Trp-Asp

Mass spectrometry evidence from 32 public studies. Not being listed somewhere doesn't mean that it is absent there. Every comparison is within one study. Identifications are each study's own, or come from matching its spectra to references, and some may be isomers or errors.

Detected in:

- feces (Mus musculus) [3 studies]
- feces (Homo sapiens) [2 studies]
- intestinal contents (Acrossocheilus fasciatus) [1 study]
- cultured cells (Alexandrium pacificum) [1 study]
- hemolymph (Apis mellifera) [1 study]
- root (Arabidopsis thaliana) [1 study]
- fruiting body (Auricularia heimuer) [1 study]
- cultured cells (Bacillus siamensis) [1 study]
- jejunum (Bos grunniens) [1 study]
- jejunum (Bos grunniens with Escherichia coli) [1 study]
- jejunum (Bos grunniens with Escherichia coli with Pediococcus pentosaceus) [1 study]
- antler tip mesenchyme (Cervus nippon) [1 study]
- seed (Chenopodium album) [1 study]
- seed (Chenopodium formosanum) [1 study]
- seed (Chenopodium quinoa) [1 study]
- intestine (Ctenopharyngodon idella) [1 study]
- cultured cells (Escherichia coli) [1 study]
- cecal contents (Gallus gallus) [1 study]
- jejunal contents (Gallus gallus) [1 study]
- diabetic foot ulcer (Homo sapiens with Staphylococcus aureus) [1 study]
- A2780/DDP cells (Homo sapiens) [1 study]
- hepatocellular carcinoma (Mus musculus) [1 study]
- colon (Mus musculus) [1 study]
- colon contents (Mus musculus) [1 study]
- cultured cells (Nostoc sp.) [1 study]
- midgut (Sesamia inferens) [1 study]
- intestinal contents (Siniperca chuatsi) [1 study]

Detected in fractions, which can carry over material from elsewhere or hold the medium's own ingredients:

- cultured cells, culture medium (Akkermansia muciniphila) [1 study]
- cell suspension culture, soluble fraction (Arabidopsis thaliana) [1 study]
- cultured cells, culture medium (Enterococcus faecium) [1 study]
- cultured cells, outer membrane vesicles (Lactococcus lactis) [1 study]
- cultured cells, culture medium (Myxococcus xanthus) [1 study]
- cultured cells, culture medium (Pseudarthrobacter oxydans) [1 study]

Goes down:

- cisplatin (10 µM, 24 h) vs control — cisplatin-resistant human A2780/DDP ovarian cancer cells — 2.9-fold (n=3)